**Metabolites in green branch bark of Salix integra (positive ion mode)**

Green bark of the shrub willow Salix integra was scraped from nursery branches, frozen and extracted with cold aqueous methanol. The extract was analysed by reverse-phase liquid chromatography with Orbitrap mass spectrometry in positive ion mode, which favours amines, amino acids and many flavonoids. The study compared green, red and purple willow barks, each from a different species, to study pigment formation.

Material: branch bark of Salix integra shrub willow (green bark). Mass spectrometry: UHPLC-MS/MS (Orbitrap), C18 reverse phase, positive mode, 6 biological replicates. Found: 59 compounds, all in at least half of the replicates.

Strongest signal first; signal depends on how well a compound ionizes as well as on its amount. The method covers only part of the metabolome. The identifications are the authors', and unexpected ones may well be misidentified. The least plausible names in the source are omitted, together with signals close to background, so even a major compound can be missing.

- Choline
- Naringenin
- Tremulacin
- Glutamic acid
- Glutamine
- Glutathione
- Trigonelline
- Quercetin
- Phosphocholine
- Maltose
- Procyanidin B2
- Phenylalanine
- Taxifolin
- Ferulic acid
- Epigallocatechin
- Adenosine
- Avicularin
- Glucose 1-phosphate
- Allantoin
- Isoleucine
- 4-Hydroxycinnamic acid
- Threonine
- Glutathione disulfide
- Proline
- Myricetin
- Pyroglutamic acid
- Aspartic acid
- Tyrosine
- Pantothenic acid
- LPC 18:3
- LPE 18:2
- Pelargonidin
- NAD+
- MG 18:0
- Uracil
- Lysine
- Glycerol 3-phosphate
- Methionine
- Kaempferol
- Arginine
- gamma-Glu-Cys
- Histidine
- LPE 18:3
- 9,10,11-Trihydroxy-12-octadecenoic acid
- MG 18:1
- Cytidine
- Guanosine
- MG 16:0
- Gly-Pro
- Citrulline
- Asparagine
- 9-OxoODE
- 9,10,13-TriHODE
- LPC 14:0
- Hypoxanthine
- Protocatechuic acid
- Xanthine
- Ornithine
- Abscisic acid

Choline gives the strongest signal, followed by the flavanone naringenin and tremulacin, a salicylate glycoside typical of willows and poplars. Glutamate, glutamine, glutathione and trigonelline are prominent, along with the flavonoids quercetin, taxifolin and procyanidin B2.